Metabolites detected in human faeces from people with colorectal cancer and from healthy people, negative ion mode

Stool samples came from people with colorectal cancer and from healthy people. They were extracted with cold 80% methanol and profiled by untargeted liquid chromatography–mass spectrometry, with compounds identified against spectral libraries. The wider study asked how gut bacterial plasmids, their bacterial hosts, trace elements and faecal metabolites relate to colorectal cancer risk.

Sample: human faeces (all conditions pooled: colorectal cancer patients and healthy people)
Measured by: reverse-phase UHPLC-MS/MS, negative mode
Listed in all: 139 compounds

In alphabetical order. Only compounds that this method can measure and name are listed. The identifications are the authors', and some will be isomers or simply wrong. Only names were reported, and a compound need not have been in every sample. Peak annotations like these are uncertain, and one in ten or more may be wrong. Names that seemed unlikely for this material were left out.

1,3,7-Trimethyluric acid; 1,7-Dimethyluric acid; 1-Methyluric acid; 1-Methylxanthine; 12,13-DiHOME; 2'-Deoxyinosine; 2-Hydroxy-3-methylbutyric acid; 2-Hydroxybutyric acid; 2-Hydroxyglutaric acid; 2-Hydroxyisocaproic acid; 2-Hydroxyphenylacetic acid; 2-Isopropylmalic acid; 2-Oxobutanoic acid; 2-Oxoglutaric acid; 3,7-Dimethyluric acid; 3-Hydroxy-3-methylglutaric acid.
3-Hydroxybenzoic acid; 3-Hydroxybutyric acid; 3-Hydroxydecanoic acid; 3-Hydroxymyristic acid; 3-Isopropylmalic acid; 4-Acetamidobutanoic acid; 4-Ethylphenol; 4-Hydroxybenzoic acid; 4-Hydroxyphenyllactic acid; 4-Hydroxyphenylpyruvic acid; 4-Pyridoxic acid; 7-Ketolithocholic acid; 9,10-DiHOME; Acetylglycine; Adipic acid; Ala-Leu.
Arabinose; Arabitol; Arachidic acid; Arachidonic acid; Asparagine; Azelaic acid; Caffeic acid; Capric acid; Caprylic acid; CAR 4:0; Catechol; Chenodeoxycholic acid; cis-Aconitic acid; Citric acid; Citrulline; CMP.
Deoxycholic acid; Deoxycytidine; Deoxyguanosine; Deoxyuridine; Desaminotyrosine; Dihomo-gamma-linolenic acid; Docosahexaenoic acid; Docosapentaenoic acid; FA 20:1; FA 20:2; FA 22:5; Ferulic acid; Fructose; Galacturonic acid; gamma-Glu-Leu; Genistein.
Gluconic acid; Glucose; Glucuronic acid; Glutamic acid; Glutamine; Gly-Tyr; Glyceric acid; Glycerol 3-phosphate; Glycocholic acid; Glycodeoxycholic acid; GMP; Guanosine; Hydrocinnamic acid; Indolelactic acid; Isobutyrylglycine; Ketoleucine.
Lactose; Lauric acid; Lithocholic acid; Lithocholic acid 3-sulfate; LPA 18:1; LPA 18:2; LPC 16:0; LPC 18:0; LPC 18:1; LPC 18:2; LPC 20:4; LPE 18:0; LPE 18:1; LPE 18:2; LPG 16:0; LPI 16:0.
Lysine; Malic acid; Malonic acid; Maltotetraose; Maltotriose; Methionine sulfoxide; Methylmalonic acid; Methylsuccinic acid; N-Acetylalanine; N-Acetylasparagine; N-Acetylgalactosamine; N-Acetylglucosamine; N-Acetylglutamic acid; N-Acetylmethionine; N-Acetylneuraminic acid; N-Acetylphenylalanine.
N-Acetyltryptophan; N-Acetyltyrosine; N-Acetylvaline; Orotic acid; Palmitic acid; Pentadecanoic acid; Phenylacetylglutamine; Phenylpyruvic acid; Picolinic acid; Pimelic acid; Pseudouridine; Quercetin; Quinic acid; Riboflavin; Ribose; Salicylic acid.
Serine; Stearic acid; Suberic acid; Succinic acid; Threonine; Tryptophan; UMP; Uric acid; Uridine; Valeric acid; Xanthosine.

Several entries are secondary bile acids, such as deoxycholic, lithocholic and 7-ketolithocholic acid, which gut bacteria form from primary bile acids. Diet-derived compounds are also listed, including plant phenolics (genistein, quercetin, ferulic and caffeic acid), and 1-methylxanthine and several methyluric acids, which are breakdown products of caffeine from coffee and tea. The list is pooled across all donors, so a name may be present in only some of them.